== procera mutant versus wild-type tomato ovaries at anthesis: metabolite changes ==

Ovaries were collected at anthesis from wild-type Micro-Tom tomato and from the procera mutant. procera lacks a functional DELLA protein, which normally represses gibberellin responses, so gibberellin signalling is constantly on. Mutant ovaries can develop into fruit without pollination.

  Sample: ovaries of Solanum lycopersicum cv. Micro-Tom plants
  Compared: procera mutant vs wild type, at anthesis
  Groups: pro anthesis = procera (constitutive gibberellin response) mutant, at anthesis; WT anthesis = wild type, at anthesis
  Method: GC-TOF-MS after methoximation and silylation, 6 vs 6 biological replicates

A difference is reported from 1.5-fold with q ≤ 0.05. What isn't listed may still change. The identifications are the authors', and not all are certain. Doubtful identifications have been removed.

Of 87 compounds tested, 8 were higher and 13 lower in “pro anthesis” than in “WT anthesis”.

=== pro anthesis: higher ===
metabolite	fold_change
Trehalose	30×
Homoserine	9.8×
Glucuronic acid	4.3×
Proline	3.3×
beta-Alanine	2.1×
Serine	2×
GABA	1.8×
Cysteine	1.5×

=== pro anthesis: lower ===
compound	fold_change
Raffinose	8.8×
Dihydrouracil	4.6×
Stigmasterol	2.5×
alpha-Tocopherol	2.3×
Serotonin	2.2×
Tyrosine	2×
Galactinol	1.9×
beta-Sitosterol	1.9×
Arabinose	1.8×
Lumichrome	1.7×
Phytol	1.6×
Methionine	1.5×
Succinic acid	1.5×

Even before any pollination, mutant ovaries hold more trehalose, homoserine, glucuronic acid and proline. They hold less raffinose, dihydrouracil, sterols and alpha-tocopherol. Many of these shifts resemble those seen in wild-type ovaries after pollination.